Glutamic acid 5-methyl ester

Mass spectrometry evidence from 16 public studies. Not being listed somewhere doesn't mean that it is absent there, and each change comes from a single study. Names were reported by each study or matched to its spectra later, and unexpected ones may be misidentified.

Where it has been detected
blood plasma (Homo sapiens) | 3 studies
blood serum (Homo sapiens) | 2 studies
cecal contents (Mus musculus) | 2 studies
seed (Amaranthus caudatus) | 1 study
seed (Amaranthus cruentus) | 1 study
seed (Amaranthus hypochondriacus) | 1 study
bronchial epithelial lining fluid (Homo sapiens) | 1 study
breast milk (Homo sapiens) | 1 study
PC-3M cells (Homo sapiens) | 1 study
skin (Homo sapiens) | 1 study
gastrocnemius muscle (Mus musculus) | 1 study
liver (Mus musculus) | 1 study
heart (Mus musculus) | 1 study
feces (Mus musculus) | 1 study
cecal content (Rattus norvegicus) | 1 study

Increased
skin biopsies from the lower leg of older human adults | acute wound edge day 7 vs unwounded skin | 1.8x (n=13)
skin biopsies from the lower leg of older human adults | chronic venous ulcer edge vs unwounded skin | 3.3x (n=9)